## Isoorientin

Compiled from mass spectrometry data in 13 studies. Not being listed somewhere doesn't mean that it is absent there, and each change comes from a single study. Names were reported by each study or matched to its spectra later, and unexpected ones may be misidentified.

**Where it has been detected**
tea infusion (Camellia sinensis) | 1 study
leaf (Chimonobambusa quadrangularis) | 1 study
stem (Hemerocallis citrina) | 1 study
leaf (Hemerocallis citrina) | 1 study
flower (Hemerocallis citrina) | 1 study
leaf (Oryza sativa) | 1 study
leaf sheath (Oryza sativa) | 1 study
shoot (Secale cereale) | 1 study
ear (Triticum aestivum) | 1 study
leaf (Triticum aestivum) | 1 study
flower (Vitex negundo) | 1 study
stem (Vitex negundo) | 1 study
leaf (Vitex negundo) | 1 study
leaf (Zea mays) | 1 study
pasture forage (microbial community) | 1 study

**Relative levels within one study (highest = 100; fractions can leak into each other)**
Vitex negundo: leaf 100, stem 30, flower 6

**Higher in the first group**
black rice varieties vs red rice varieties, in mature unmilled grains of Asian rice (Oryza sativa) varieties: 1.6-fold (n=24)
elevated temperature vs ambient, 15 days after flowering, in leaves of field-grown rice during grain filling: 2.1-fold (n=6)
30 vs 15 days after flowering, ambient temperature, in leaves of field-grown rice during grain filling: 1.6-fold (n=6)

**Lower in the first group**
280 vs 0 kg N/ha applied nitrogen, ADAS Rosemaund 2015, in groats of field-grown oat (Avena sativa) cultivars Balado, Gerald, Mascani and Tardis: 3.8-fold (n=11)
200 vs 0 kg N/ha applied nitrogen, Lydbury North 2014, in groats of field-grown oat (Avena sativa) cultivars Balado, Gerald, Mascani and Tardis: 2.8-fold (n=12)
OsPep3 (10 µM, 24 h) vs mock, in wild type, in leaf sheaths of 1-month-old Oryza sativa japonica cv. Zhonghua 11 plants: 2.9-fold (n=5)

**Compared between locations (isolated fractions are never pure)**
flower vs stem, in Vitex negundo: 4.6-fold lower (n=3)
flower vs leaf, in Vitex negundo: 15-fold lower (n=3)
flowers vs roots, in freeze-dried tissue of field-grown Hemerocallis citrina cv. Datonghuanghua plants: quantified only in flowers (n=3, technical repeats)
flowers vs leaves, in freeze-dried tissue of field-grown Hemerocallis citrina cv. Datonghuanghua plants: 4.9-fold lower (n=3, technical repeats)
leaves vs roots, in freeze-dried tissue of field-grown Hemerocallis citrina cv. Datonghuanghua plants: quantified only in leaves (n=3, technical repeats)
stem vs leaf, in Vitex negundo: 3.4-fold lower (n=3)
stems vs roots, in freeze-dried tissue of field-grown Hemerocallis citrina cv. Datonghuanghua plants: quantified only in stems (n=3, technical repeats)